Scopoletin

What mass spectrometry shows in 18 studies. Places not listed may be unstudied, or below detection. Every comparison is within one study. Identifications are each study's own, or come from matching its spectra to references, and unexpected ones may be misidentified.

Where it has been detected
- leaf (Arabidopsis thaliana) | 2 studies
- root (Arabidopsis thaliana) | 1 study
- cell suspension culture (Arabidopsis thaliana) | 1 study
- shoot apical meristem (Carica papaya) | 1 study
- fruit pith (Citrus reticulata) | 1 study
- bud (Lycium barbarum) | 1 study
- leaf (Nicotiana tabacum with Enterobacter hormaechei) | 1 study
- leaf (Nicotiana tabacum) | 1 study
- root (Nicotiana tabacum) | 1 study
- root (Peucedanum praeruptorum) | 1 study
- stem (Peucedanum praeruptorum) | 1 study
- leaf (Peucedanum praeruptorum) | 1 study
- flower (Peucedanum praeruptorum) | 1 study
- fruit (Peucedanum praeruptorum) | 1 study
- leaf (Populus deltoides) | 1 study
- phloem (Populus deltoides) | 1 study
- leaf (Solanum tuberosum) | 1 study
- grain (Triticum aestivum) | 1 study
- rhizosphere soil (microbial community with Arachis hypogaea) | 1 study

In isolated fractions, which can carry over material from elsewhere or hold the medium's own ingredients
- root exudate, root exudates (Arabidopsis thaliana) | 1 study
- root exudates (Brassica rapa) | 1 study
- root, root exudate (Prunus persica) | 1 study

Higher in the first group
- infiltrated local rosette leaves of 4-5-week-old Arabidopsis thaliana Col-0 plants; virulent Psm ES4326 vs mock infiltration (48 h), local leaves: 8.9-fold (n=6)

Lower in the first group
- leaves of Populus deltoides 'Shalinyang' poplar trees; Asian longhorned beetle adult feeding (48 h) vs no beetles: 13-fold (n=3)
- infiltrated local rosette leaves of 4-5-week-old Arabidopsis thaliana Col-0 plants; avirulent Psm avrRpm1 vs mock infiltration (48 h), local leaves: 2.2-fold (n=6)
- stems of Peucedanum praeruptorum plants; fruiting vs vegetative stage (stem): 5-fold (n=3)

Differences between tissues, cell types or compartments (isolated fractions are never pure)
- Populus deltoides; phloem vs leaf, untreated trees: 13-fold lower (n=3)